**Lipid time course over four days of mouse CD8+ T cell activation in vitro (negative-mode lipidomics)**

Splenic CD8+ T cells from C57BL/6J mice were activated with plate-bound anti-CD3, soluble anti-CD28 and IL-2. After 48 h the antibodies were removed and cells were replated in fresh medium with IL-2. A fixed number of cells was sampled every 12 h up to 96 h, and their lipid extracts were analysed by reversed-phase LC-MS in negative mode.

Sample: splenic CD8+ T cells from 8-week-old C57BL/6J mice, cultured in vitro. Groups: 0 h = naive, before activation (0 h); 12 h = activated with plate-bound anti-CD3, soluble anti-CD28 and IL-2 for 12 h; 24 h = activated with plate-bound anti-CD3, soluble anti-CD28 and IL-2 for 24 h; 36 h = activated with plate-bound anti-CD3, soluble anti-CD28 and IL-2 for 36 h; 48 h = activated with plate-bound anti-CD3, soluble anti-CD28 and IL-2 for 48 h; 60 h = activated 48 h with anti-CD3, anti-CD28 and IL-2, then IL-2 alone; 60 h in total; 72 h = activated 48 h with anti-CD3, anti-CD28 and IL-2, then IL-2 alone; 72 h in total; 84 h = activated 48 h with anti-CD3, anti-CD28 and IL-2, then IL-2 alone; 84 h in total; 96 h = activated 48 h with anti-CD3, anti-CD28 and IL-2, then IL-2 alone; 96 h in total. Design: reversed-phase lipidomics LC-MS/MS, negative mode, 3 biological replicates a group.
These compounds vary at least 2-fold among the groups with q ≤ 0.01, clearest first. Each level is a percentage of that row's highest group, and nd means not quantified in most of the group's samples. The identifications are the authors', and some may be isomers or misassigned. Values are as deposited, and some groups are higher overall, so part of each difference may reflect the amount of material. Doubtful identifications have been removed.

compound,0 h,12 h,24 h,36 h,48 h,60 h,72 h,84 h,96 h
PI 18:0_18:1,<1,<1,3,35,100,25,19,17,23
PC 16:0_16:1,2,7,15,71,100,65,59,50,42
PG 16:0_18:1,4,12,26,86,100,74,61,87,57
Cer 18:1;O2/24:0,5,5,16,60,100,64,47,44,28
PI 38:3,4,7,24,45,71,65,50,100,75
HexCer 18:1;O2/24:0,11,9,25,84,100,63,48,50,39
PC 14:0_16:0,8,20,50,99,90,100,77,71,50
PI 18:0_20:3,6,7,12,49,100,80,54,100,52
PC 18:1_18:1,14,13,19,59,75,87,100,92,89
PE 16:0_18:1,10,18,29,64,100,82,62,66,39
PE 16:0_22:6,26,33,66,100,73,52,22,28,13
PE O-16:1_18:1,10,12,23,68,100,52,51,31,30
PC 16:0_18:1,15,20,29,80,100,75,71,66,62
PC 18:0_20:4,100,99,63,36,18,31,13,31,14
LPE 16:0,18,16,55,100,81,31,13,15,11
PC 16:0_20:4,100,92,85,44,30,43,17,39,18
LPE 18:0,25,19,40,100,95,38,19,20,19
PS 18:0_18:1,20,18,18,55,100,71,63,72,68
HexCer 18:1;O2/24:1,24,27,35,55,53,73,65,100,88
PE 18:0_22:6,32,38,46,98,100,63,29,43,19
PI 40:6,20,16,43,75,100,69,40,68,35
PE O-16:1_20:4,32,31,55,95,100,78,51,49,24
PC 16:1_18:1,35,25,31,73,100,86,82,71,62
PI 16:0_20:4,16,24,65,98,100,51,22,46,26
PC 18:1_20:4,97,100,95,53,38,62,28,76,26
PC 16:0_22:6,32,35,71,100,76,91,37,73,28
PC 18:0_22:6,34,38,72,96,62,100,38,84,38

Species with saturated and monounsaturated chains, such as PC 16:0_16:1, PI 18:0_18:1 and PG 16:0_18:1, rise steeply to peak around 36 to 60 h. In contrast, PC 18:0_20:4, PC 16:0_20:4 and PC 18:1_20:4 are highest in naive and 12 h cells and then decline. Equal cell numbers were sampled while the cells enlarged, so these are amounts per cell rather than proportions of the lipidome.